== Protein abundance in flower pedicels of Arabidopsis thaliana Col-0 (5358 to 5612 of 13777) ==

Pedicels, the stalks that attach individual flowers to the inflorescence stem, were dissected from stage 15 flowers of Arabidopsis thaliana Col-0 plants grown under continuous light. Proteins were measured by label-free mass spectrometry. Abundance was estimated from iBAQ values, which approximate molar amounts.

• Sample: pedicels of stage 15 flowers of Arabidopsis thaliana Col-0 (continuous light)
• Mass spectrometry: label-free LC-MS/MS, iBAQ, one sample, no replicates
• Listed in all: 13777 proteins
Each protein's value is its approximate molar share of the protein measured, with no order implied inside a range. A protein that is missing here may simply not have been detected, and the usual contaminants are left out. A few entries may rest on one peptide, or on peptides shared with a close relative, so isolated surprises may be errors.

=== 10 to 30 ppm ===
• AAA1 – Katanin p60 ATPase-containing subunit A1 [Q9SEX2]
• ABCC4 – ABC transporter C family member 4 [Q7DM58]
• ACX2 – Acyl-coenzyme A oxidase 2, peroxisomal [O65201]
• AK2 – Aspartokinase 2, chloroplastic [O23653]
• ALB4 – ALBINO3-like protein 1, chloroplastic [Q9FYL3]
• AMT2 – Ammonium transporter 2 [Q9M6N7]
• APRF1 – Protein ANTHESIS POMOTING FACTOR 1 [Q9LYK6]
• APUM2 – Pumilio homolog 2 [Q9ZW06]
• APUM24 – Pumilio homolog 24 [Q9LRZ3]
• APX5 – L-ascorbate peroxidase 5, peroxisomal [Q7XZP5]
• ARAC4 – Rac-like GTP-binding protein ARAC4 [Q38919]
• ARASP – Membrane metalloprotease ARASP, chloroplastic [O80885]
• ARID3 – AT-rich interactive domain-containing protein 3 [Q940Y3]
• ASB1 – Anthranilate synthase beta subunit 1, chloroplastic [Q42565]
• At1g02870 – Nucleolar protein 16 [AT1G02870]
• At1g04800 – At1g04800 [AT1G04800]
• At1g06440 – (thale cress) hypothetical protein [AT1G06440]
• At1g06510 – Uncharacterized protein [AT1G06510]
• At1g07790 – Histone H2B.1 [Q9LQQ4]
• At1g14310 – F14L17.7 protein [AT1G14310]
• At1g19370 – F18O14.9 [AT1G19370]
• At1g20370 – F14O10.3 protein [AT1G20370]
• At1g20540 – Transducin/WD40 repeat-like superfamily protein [AT1G20540]
• At1g22060 – Sporulation-specific protein [AT1G22060]
• At1g25375 – Metallo-hydrolase/oxidoreductase superfamily protein [AT1G25375]
• At1g36280 – Adenylosuccinate lyase [AT1G36280]
• At1g48090 – Calcium-dependent lipid-binding family protein [AT1G48090]
• At1g48460 – Uncharacterized protein [AT1G48460]
• At1g53430 – Probable LRR receptor-like serine/threonine-protein kinase At1g53430 [C0LGG8]
• At1g54790 – GDSL esterase/lipase At1g54790 [Q3ECP6]
• At1g62850 – Class I peptide chain release factor [AT1G62850]
• At1g64680 – At1g64680 [AT1G64680]
• At1g64950 – Cytochrome P450 [AT1G64950]
• AT1G67580
• At1g68730 – DNL-type domain-containing protein [AT1G68730]
• At1g70190 – F20P5.9 protein [AT1G70190]
• AT1G70200
• At1g72020 – TonB-dependent heme receptor A [AT1G72020]
• At1g72170 – MICOS complex subunit Mic10 [AT1G72170]
• At1g80180 – MAPK kinase substrate protein At1g80180 [Q9SSC1]
• At1g80940 – F23A5.30 protein [AT1G80940]
• At2g03980 – GDSL esterase/lipase At2g03980 [Q9SIF5]
• At2g16760 – Calcium-dependent phosphotriesterase superfamily protein [AT2G16760]
• At2g18630 – UPF0496 protein At2g18630 [Q56XQ0]
• At2g21190 – ER lumen protein retaining receptor family protein [AT2G21190]
• At2g27260 – (thale cress) hypothetical protein [AT2G27260]
• At2g30105 – LRR repeats and ubiquitin-like domain-containing protein At2g30105 [P0C895]
• At2g31410 – Coiled-coil domain-containing protein 86 [AT2G31410]
• At2g37990 – Ribosome biogenesis regulatory protein homolog [Q9SH88]
• At2g38870 – Protease inhibitor [AT2G38870]
• At2g39630 – Nucleotide-diphospho-sugar transferases superfamily protein [AT2G39630]
• At2g40280 – Probable methyltransferase PMT23 [Q9SIZ3]
• At2g45330 – 2'-phosphotransferase [AT2G45330]
• At2g47250 – Probable pre-mRNA-splicing factor ATP-dependent RNA helicase DEAH3 [O22899]
• At3g04470 – Uncharacterized protein At3g04470 [AT3G04470]
• At3g04710 – (thale cress) hypothetical protein [AT3G04710]
• At3g09100 – mRNA guanylyltransferase [AT3G09100]
• At3g09890 – (thale cress) hypothetical protein [AT3G09890]
• At3g10130 – Heme-binding-like protein At3g10130, chloroplastic [Q9SR77]
• At3g10250 – Histidine-tRNA ligase [AT3G10250]
• At3g19120 – AT3g19120/MVI11_3 [AT3G19120]
• At3g20230 – Ribosomal L18p/L5e family protein [AT3G20230]
• At3g20350 – Actin cytoskeleton-regulatory complex pan-like protein [AT3G20350]
• At3g23760 – (thale cress) hypothetical protein [AT3G23760]
• AT3G26780
• At3g27930 – Beta-galactosidase [AT3G27930]
• At3g51010 – (thale cress) hypothetical protein [AT3G51010]
• At3g51130 – PHAF1 protein At3g51130 [Q9SD33]
• At3g51510 – (thale cress) hypothetical protein [AT3G51510]
• At3g52390 – At3g52390 [AT3G52390]
• At3g52570 – AT3g52570/F22O6_50 [AT3G52570]
• AT3G57000
• At3g57340 – J domain-containing protein [AT3G57340]
• At4g01883 – Coenzyme Q-binding protein COQ10 START domain-containing protein [AT4G01883]
• AT4G02720
• At4g02725 – At4g02725 [AT4G02725]
• At4g05090 – Putative 3'(2'),5'-bisphosphate nucleotidase, mitochondrial [Q9M0Y6]
• At4g10280 – (thale cress) hypothetical protein [AT4G10280]
• At4g11860 – Uncharacterized protein AT4g11860 [AT4G11860]
• At4g13150 – Transmembrane protein [AT4G13150]
• At4g15520 – tRNA/rRNA methyltransferase SpoU type domain-containing protein [AT4G15520]
• At4g17540 – Uncharacterized protein [AT4G17540]
• At4g18400 – At4g18400 [AT4G18400]
• At4g20840 – Berberine bridge enzyme-like 21 [Q9SVG3]
• At4g23885 – Uncharacterized protein [AT4G23885]
• At4g26370 – Antitermination NusB domain-containing protein [AT4G26370]
• At4g27680 – 26S proteasome regulatory particle chain RPT6-like protein [AT4G27680]
• At4g28025 – Uncharacterized protein At4g28025 [AT4G28025]
• At4g30600 – AT4g30600/F17I23_60 [AT4G30600]
• At4g32900 – peptidyl-tRNA hydrolase [AT4G32900]
• At4g33110 – S-adenosyl-L-methionine-dependent methyltransferases superfamily protein [AT4G33110]
• At4g34730 – Probable ribosome-binding factor A, chloroplastic [O65693]
• At4g36180 – Probable LRR receptor-like serine/threonine-protein kinase At4g36180 [C0LGS2]
• At4g37190 – Protein misato homolog 1 [AT4G37190]
• At5g04440 – (thale cress) hypothetical protein [AT5G04440]
• At5g06770 – Zinc finger CCCH domain-containing protein 52 [Q9FG30]
• At5g07910 – Leucine-rich repeat (LRR) family protein [AT5G07910]
• At5g11240 – Uncharacterized protein At5g11240 [AT5G11240]
• At5g11730 – At5g11730 [AT5G11730]
• At5g15270 – RNA-binding KH domain-containing protein [AT5G15270]
• At5g15810 – tRNA (guanine(26)-N(2))-dimethyltransferase 1 [Q9LFU5]
• At5g15870 – glucan endo-1,3-beta-D-glucosidase [AT5G15870]
• At5g15980 – Small ribosomal subunit protein mS81 (rPPR8) [Q8LPF1]
• AT5G17910
• At5g19150 – ATP-dependent (S)-NAD(P)H-hydrate dehydratase [Q94AF2]
• At5g20050 – Probable receptor-like protein kinase At5g20050 [Q94C25]
• At5g20200 – Nucleoporin-like protein [AT5G20200]
• At5g22040 – At5g22040 [AT5G22040]
• At5g22080 – Chaperone DnaJ-domain superfamily protein [AT5G22080]
• At5g24940 – Probable protein phosphatase 2C 71 [Q4PSE8]
• At5g25080 – Nuclear nucleic acid-binding protein C1D [AT5G25080]
• At5g27990 – Pre-rRNA-processing protein TSR2 [AT5G27990]
• At5g38840 – FHA domain-containing protein [AT5G38840]
• At5g46230 – Uncharacterized protein At5g46230 [AT5G46230]
• At5g50380 – Exocyst subunit Exo70 family protein [AT5G50380]
• At5g53650 – Transmembrane protein [AT5G53650]
• AT5G54870
• AT5G57960
• At5g58800 – Probable NAD(P)H dehydrogenase (quinone) FQR1-like 3 [Q9LUX9]
• AT5G63040
• AT5G64420
• ATJ13 – Chaperone protein dnaJ 13 [Q39079]
• B'DELTA – Serine/threonine protein phosphatase 2A 55 kDa regulatory subunit B' delta isoform [Q9ZQY6]
• B3GALT14 – Probable beta-1,3-galactosyltransferase 14 [Q8L7M1]
• BAG1 – BAG family molecular chaperone regulator 8, chloroplastic [Q9LIB3]
• BCAT1 – Branched-chain-amino-acid aminotransferase 1, mitochondrial [Q93Y32]
• BIG2 – Brefeldin A-inhibited guanine nucleotide-exchange protein 2 [Q9LZX8]
• BRI1 – Protein BRASSINOSTEROID INSENSITIVE 1 [O22476]
• BSL3 – Serine/threonine-protein phosphatase BSL3 [Q9SHS7]
• CAF1-7 – Probable CCR4-associated factor 1 homolog 7 [Q9SKZ2]
• CAMTA2 – Calmodulin-binding transcription activator 2 [Q6NPP4]
• CBP60B – Calmodulin-binding protein 60 B [Q9FKL6]
• CEP3 – KDEL-tailed cysteine endopeptidase CEP3 [Q9STL5]
• CHER1 – Choline transporter protein 1 [Q94AN2]
• CHUP1 – Protein CHUP1, chloroplastic [Q9LI74]
• CKB1 – Casein kinase II subunit beta-1 [P40228]
• CKL11 – Casein kinase 1-like protein 11 [Q39050]
• CKL3 – Casein kinase 1-like protein 3 [Q93Z18]
• CM2 – Chorismate mutase 2 [Q9S7H4]
• CM3 – Chorismate mutase 3, chloroplastic [Q9C544]
• CML24 – Calcium-binding protein CML24 [P25070]
• COG0212 – 5-formyltetrahydrofolate cyclo-ligase-like protein COG0212 [Q9SRE0]
• COPT1 – Copper transporter 1 [Q39065]
• COR413PM1 – Cold-regulated 413 plasma membrane protein 1 [Q9XIM7]
• CRY1 – Cryptochrome-1 [Q43125]
• CSU2 – Protein COP1 SUPPRESSOR 2 [F4HVZ5]
• CTPA1 – Carboxyl-terminal-processing peptidase 1, chloroplastic [F4KHG6]
• CYP71B22 – Cytochrome P450 71B22 [Q9LTM1]
• EMB260 [AT1G24340]
• EML3 – Protein EMSY-LIKE 3 [F4K2F0]
• EXO70B1 – Exocyst complex component EXO70B1 [Q9FGH9]
• FBP1 – Folate-binding protein 1 [Q94BQ5]
• FUT1 – Galactoside 2-alpha-L-fucosyltransferase [Q9SWH5]
• GLCAT14A – Beta-glucuronosyltransferase GlcAT14A [Q9FLD7]
• GLY1 – Glycerol-3-phosphate dehydrogenase [NAD(+)] 2, chloroplastic [Q949Q0]
• GPA1 – Guanine nucleotide-binding protein alpha-1 subunit [P18064]
• GRIK1 – Serine/threonine-protein kinase GRIK1 [Q93V58]
• GRIP – Protein GRIP [Q8S2T0]
• GRP3 – Glycine-rich protein 3 [Q9SL15]
• HEMA2 – Glutamyl-tRNA reductase 2, chloroplastic [P49294]
• HIPP25 – Heavy metal-associated isoprenylated plant protein 25 [O49613]
• HOL3 – Probable thiol methyltransferase 2 [Q6AWU6]
• ICDH – Peroxisomal isocitrate dehydrogenase [NADP] [Q9SLK0]
• ICR2 – Interactor of constitutive active ROPs 2, chloroplastic [Q9ZQC5]
• ILL6 – IAA-amino acid hydrolase ILR1-like 6 [Q8VYX0]
• IP5P15 – Type II inositol polyphosphate 5-phosphatase 15 [Q84W55]
• IRX10L – Probable beta-1,4-xylosyltransferase IRX10L [Q940Q8]
• ITPK4 – Inositol 1,3,4-trisphosphate 5/6-kinase 4 [O80568]
• IYO – Transcriptional elongation regulator MINIYO [Q8GYU3]
• KCS12 – 3-ketoacyl-CoA synthase 12 [Q9SIB2]
• KIN7K – Kinesin-like protein KIN-7K, chloroplastic [F4J8L3]
• MAA3 – Probable helicase MAGATAMA 3 [B6SFA4]
• MAP70.2 – Microtubule-associated protein 70-2 [Q8L7S4]
• MBD1 – Methyl-CpG-binding domain-containing protein 1 [Q5XEN5]
• MCM2 – DNA replication licensing factor MCM2 [Q9LPD9]
• MCM5 – DNA replication licensing factor MCM5 [O80786]
• MED8 – Mediator of RNA polymerase II transcription subunit 8 [Q4V3C1]
• MEMB11 – Membrin-11 [Q9SJL6]
• MIRO2 – Mitochondrial Rho GTPase 2 [F4J0W4]
• MitHPPK/DHPS – Folate synthesis bifunctional protein, mitochondrial [Q9SZV3]
• MOS2 – Protein MOS2 [Q9C801]
• MSRA3 – Peptide methionine sulfoxide reductase A3 [Q9LY14]
• MUR3 – Xyloglucan galactosyltransferase MUR3 [Q7XJ98]
• NADK2 – NAD kinase 2, chloroplastic [Q9C5W3]
• NET2D – Protein NETWORKED 2D [F4IJK1]
• NHD1 – Sodium/proton antiporter 1 [Q9LT68]
• NIC1 – Nicotinamidase 1 [Q8S8F9]
• NMT2 – Phosphoethanolamine N-methyltransferase 2 [Q944H0]
• NOA1 – NO-associated protein 1, chloroplastic/mitochondrial [Q66GP9]
• NPC3 – Non-specific phospholipase C3 [Q9SRQ6]
• NPSN11 – Novel plant SNARE 11 [Q944A9]
• NRPB10 – DNA-directed RNA polymerases II, IV and V subunit 10 [Q8LFJ6]
• NRPB7 – DNA-directed RNA polymerase II subunit 7 [P38421]
• NUP93B – Nuclear pore complex protein NUP93B [F4J284]
• OSCA1 – Hyperosmolality-gated Ca2+ permeable channel 1.1 [Q9XEA1]
• OXA1 – Mitochondrial inner membrane protein OXA1 [Q42191]
• PABN3 – Polyadenylate-binding protein 3 [Q9LX90]
• PAD2 – Proteasome subunit alpha type-7-B [O24616]
• PAI2 – N-(5'-phosphoribosyl)anthranilate isomerase 2, chloroplastic [Q42527]
• PEPR1 – Leucine-rich repeat receptor-like protein kinase PEPR1 [Q9SSL9]
• PEX11B – Peroxisomal membrane protein 11B [Q9STY0]
• PGL2 – Probable 6-phosphogluconolactonase 2 [Q8LG70]
• PIR – Protein PIR [Q5S2C3]
• PMEI3 – Pectinesterase inhibitor 3 [Q84WE4]
• PRP38 – Pre-mRNA-splicing factor 38 [Q8LB54]
• PRP40A – Pre-mRNA-processing protein 40A [B6EUA9]
• PUB13 – U-box domain-containing protein 13 [Q9SNC6]
• QSOX2 – Sulfhydryl oxidase 2 [Q9ZU40]
• RABF2A – Ras-related protein RABF2a [P31582]
• RAP – RAP domain-containing protein, chloroplastic [Q8VZE7]
• REC3 – Protein REDUCED CHLOROPLAST COVERAGE 3 [F4HZK4]
• REIL1 – Cytoplasmic 60S subunit biogenesis factor REI1 homolog 1 [Q8H1G5]
• RFC1 – Replication factor C subunit 1 [Q9C587]
• RGLG2 – E3 ubiquitin-protein ligase RGLG2 [Q9LY87]
• RH24 – DEAD-box ATP-dependent RNA helicase 24 [O22907]
• RH39 – DEAD-box ATP-dependent RNA helicase 39 [Q56X76]
• RH42 – DEAD-box ATP-dependent RNA helicase 42 [Q8H0U8]
• RLF – Cytochrome b5 domain-containing protein RLF [Q9LXD1]
• RLP4 – Receptor-like protein 4 [F4HWL3]
• SAE2 – SUMO-activating enzyme subunit 2 [Q9SJT1]
• SGT1A – Protein SGT1 homolog A [Q9SUR9]
• SIA2 – Sialyltransferase-like protein 2 [Q8RY00]
• STY46 – Serine/threonine-protein kinase STY46 [F4JTP5]
• SUC1 – Sucrose transport protein SUC1 [Q39232]
• SYP72 – Syntaxin-72 [Q94KK6]
• TBL37 – Protein trichome birefringence-like 37 [O22960]
• TBL38 [AT1G29050]
• TBL45 – Protein trichome birefringence-like 45 [O80872]
• TCP7 – Transcription factor TCP7 [Q9FMX2]
• TCP8 – Transcription factor TCP8 [Q9C518]
• TFCD – Tubulin-folding cofactor D [Q8L5R3]
• TGD4 – Protein TRIGALACTOSYLDIACYLGLYCEROL 4, chloroplastic [Q9M903]
• THG1 – tRNA(His) guanylyltransferase 1 [F4IRQ5]
• THO5B – THO complex subunit 5B [F4K4J0]
• TON1A – Protein TONNEAU 1a [Q9FQ25]
• TON1B – Protein TONNEAU 1b [Q9FQ24]
• TOR1 – Microtubule-associated protein TORTIFOLIA1 [Q9T041]
• TPS1 – Alpha,alpha-trehalose-phosphate synthase [UDP-forming] 1 [Q9SYM4]
• TPS11 – Probable alpha,alpha-trehalose-phosphate synthase [UDP-forming] 11 [Q9ZV48]
• TTM1 – Inorganic pyrophosphatase TTM1 [Q9C9B9]
• TTM3 – Triphosphate tunnel metalloenzyme 3 [Q9SIY3]
• UBP5 – Ubiquitin carboxyl-terminal hydrolase 5 [O22207]
• UDP-GALT1 – UDP-galactose transporter 1 [Q9C521]
• UGE2 – UDP-glucose 4-epimerase 2 [Q9T0A7]
• UGT80B1 – Sterol 3-beta-glucosyltransferase UGT80B1 [Q9XIG1]
• VAD1 – Protein VASCULAR ASSOCIATED DEATH 1, chloroplastic [F4HVW5]
• VIP1 – Transcription factor VIP1 [Q9MA75]
• VPS20.1 – Vacuolar protein sorting-associated protein 20 homolog 1 [Q8GXN6]
• VPS60-2 – Vacuolar protein sorting-associated protein 60.2 [Q9FMC5]
• VSR3 – Vacuolar-sorting receptor 3 [O80977]
• WDR26 – WD repeat-containing protein 26 homolog [Q9FNN2]
• XI-2 – Myosin-6 [Q9LKB9]
• XI-E – Myosin-11 [F4HWY6]
• XTH22 – Xyloglucan endotransglucosylase/hydrolase protein 22 [Q38857]
• ZFN2 – Zinc finger CCCH domain-containing protein 26 [O48772]